# PE 16:0_18:0

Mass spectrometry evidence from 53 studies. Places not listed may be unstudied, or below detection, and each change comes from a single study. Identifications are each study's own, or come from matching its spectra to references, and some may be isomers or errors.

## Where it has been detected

blood plasma (Homo sapiens)  3 studies
brain (Mus musculus)  3 studies
cultured cells (Candida albicans)  2 studies
liver (Mus musculus)  2 studies
heart (Mus musculus)  2 studies
ovary (Canis lupus familiaris)  1 study
HCT116 cells (Homo sapiens)  1 study
blood serum (Homo sapiens)  1 study
HEK293T cells (Homo sapiens)  1 study
iPSC-derived brain organoids (Homo sapiens)  1 study
colorectal tumor (Homo sapiens)  1 study
breast cancer xenograft (Homo sapiens with Mus musculus)  1 study
breast cancer xenograft (Homo sapiens with Mus musculus with Gallus gallus)  1 study
DLD-1 cells (Homo sapiens)  1 study
LIM1215 cells (Homo sapiens)  1 study
HEC-1-B cells (Homo sapiens)  1 study
SH-SY5Y cells (Homo sapiens)  1 study
Ramos cells (Homo sapiens)  1 study
saliva (Homo sapiens)  1 study
meningioma (Homo sapiens)  1 study
in vitro-differentiated adipocytes (Homo sapiens)  1 study
cerebral cortex (Homo sapiens)  1 study
gastrocnemius muscle (Mus musculus)  1 study
cancer-associated adipocytes (Mus musculus)  1 study
bone marrow-derived osteoclasts (Mus musculus)  1 study
skin wound (Mus musculus)  1 study
spleen B cells (Mus musculus)  1 study
inguinal white adipose tissue (Mus musculus)  1 study
colon (Mus musculus)  1 study
C2C12 cells (Mus musculus)  1 study
milk (Mus musculus)  1 study
blood serum (Mus musculus)  1 study
CD8-positive T cells (Mus musculus)  1 study
embryonic stem cells (Mus musculus)  1 study
kidney (Mus musculus)  1 study
cerebral cortex (Mus musculus)  1 study
colon contents (Mus musculus)  1 study
colon contents (Mus musculus with Trichinella spiralis)  1 study
alveolar macrophages (Mus musculus)  1 study
cultured cells (Mycobacterium smegmatis)  1 study
cultured cells (Mycolicibacterium smegmatis)  1 study
backfat (Sus scrofa)  1 study
liver (Sus scrofa)  1 study
larva (Tenebrio molitor)  1 study

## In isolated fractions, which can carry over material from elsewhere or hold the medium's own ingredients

flight muscle, mitochondria (Drosophila melanogaster)  1 study
Huh7 cells, Golgi apparatus (Homo sapiens)  1 study
brain, synaptic junctions (Mus musculus)  1 study

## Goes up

24 h activation vs naive (0 h) — splenic CD8+ T cells from 8-week-old C57BL/6J mice, cultured in vitro — 2x (n=3)
Rhein hydrogel vs vehicle — biofilm-infected diabetic skin wound tissue of C57BL/6J mice — 1.8x (n=3)

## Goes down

milk-derived extracellular vesicles vs untreated, both pre-IBD — colon tissue of mice — 1.7x (n=6)
Trichinella spiralis infection (8 dpi) vs uninfected — colon contents of male C57BL/6 mice — 2.5x (n=6)
ECI2 overexpression vs negative control vector — human HCT116 colorectal cancer cells — 1.5x (n=3)
1 µM IKE vs DMSO (24 h) — human SU-DHL-6 diffuse large B cell lymphoma cells — 1.9x (n=3)